**Glu-Asp**

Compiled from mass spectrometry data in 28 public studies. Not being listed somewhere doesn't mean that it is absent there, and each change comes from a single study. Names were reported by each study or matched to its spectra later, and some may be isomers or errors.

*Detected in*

  liver (Mus musculus); 4 studies
  feces (Homo sapiens); 2 studies
  colon contents (Mus musculus); 2 studies
  intestinal contents (Cyprinus carpio); 1 study
  larva (Danio rerio); 1 study
  liver (Eleutheronema tetradactylum); 1 study
  cultured cells (Hannaella zeae); 1 study
  blood plasma (Homo sapiens); 1 study
  saliva (Homo sapiens); 1 study
  left atrial appendage (Homo sapiens); 1 study
  4T1 tumor (Mus musculus); 1 study
  blood serum (Mus musculus); 1 study
  colon (Mus musculus); 1 study
  feces (Mus musculus); 1 study
  gut contents (Mus musculus); 1 study
  intestinal contents (Mus musculus); 1 study
  intestinal contents (Mus musculus with Escherichia coli); 1 study
  stomach (Mus musculus); 1 study
  leaf (Nicotiana tabacum); 1 study
  root (Prunus mume with Prunus persica); 1 study
  root (Prunus mume); 1 study
  intestinal contents (Siniperca chuatsi); 1 study
  mycelium (Verticillium dahliae); 1 study

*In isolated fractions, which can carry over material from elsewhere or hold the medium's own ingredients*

  cell suspension culture, soluble fraction (Arabidopsis thaliana); 1 study
  cultured cells, extracellular vesicles (Shewanella oneidensis); 1 study